**Shoot metabolite changes in Lotus japonicus MG-20 under stepwise NaCl treatment**

MG-20 (Miyakojima) is a second widely used accession of the model legume Lotus japonicus, distinct from Gifu. Plants grown in soil were irrigated with NaCl raised in 4-day steps to 50, 100 and 150 mM from day 8, or with no added salt, until harvest at 32 days. The polar fraction of pooled shoot extracts was derivatized and profiled by GC-TOF-MS.

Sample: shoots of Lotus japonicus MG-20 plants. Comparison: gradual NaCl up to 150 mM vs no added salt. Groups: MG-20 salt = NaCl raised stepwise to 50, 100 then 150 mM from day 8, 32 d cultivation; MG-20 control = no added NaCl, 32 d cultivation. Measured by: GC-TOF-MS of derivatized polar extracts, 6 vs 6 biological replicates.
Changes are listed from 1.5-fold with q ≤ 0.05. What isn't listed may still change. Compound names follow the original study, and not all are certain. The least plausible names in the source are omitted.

Of 41 compounds tested, 20 were higher and 4 lower in “MG-20 salt” than in “MG-20 control”.

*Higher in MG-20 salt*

| molecule | fold |
| --- | --- |
| Fructose | 7.3-fold |
| 4-O-Methyl-myo-inositol | 6.5-fold |
| Aspartic acid | 5-fold |
| Serine | 4.5-fold |
| 3-Cyanoalanine | 4.3-fold |
| Glucose | 3.8-fold |
| Threonine | 2.4-fold |
| Methyl glucoside | 2.3-fold |
| Spermidine | 2.2-fold |
| Citramalic acid | 2.2-fold |
| Glycerophosphoglycerol | 2.2-fold |
| Trehalose | 2.1-fold |
| Dehydroascorbic acid | 2-fold |
| myo-Inositol | 1.9-fold |
| Orotic acid | 1.7-fold |
| Sucrose | 1.7-fold |
| Gluconolactone | 1.6-fold |
| Pinitol | 1.6-fold |
| Galactonic acid | 1.6-fold |
| Glucaric acid | 1.5-fold |

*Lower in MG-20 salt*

| molecule | fold |
| --- | --- |
| Malonic acid | 3.3-fold |
| Succinic acid | 2.8-fold |
| Glycine | 2.4-fold |
| Fumaric acid | 2.3-fold |

In this accession, soluble sugars make up much of the response: fructose and glucose rise strongly, and trehalose and sucrose rise more modestly. Ononitol, aspartic acid, serine and 3-cyanoalanine also increase. Malonic, succinic and fumaric acid and glycine decrease.